MLCL 52:3

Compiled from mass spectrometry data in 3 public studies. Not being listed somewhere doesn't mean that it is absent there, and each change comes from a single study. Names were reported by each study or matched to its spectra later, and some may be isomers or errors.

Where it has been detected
- skin fibroblasts (Homo sapiens)  1 study
- gastrocnemius muscle (Mus musculus)  1 study
- brown adipose tissue (Mus musculus)  1 study
- RAW264.7 cells (Mus musculus)  1 study

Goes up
- human skin fibroblasts | Barth syndrome (tafazzin-deficient) vs control fibroblasts | 6.1x (n=3)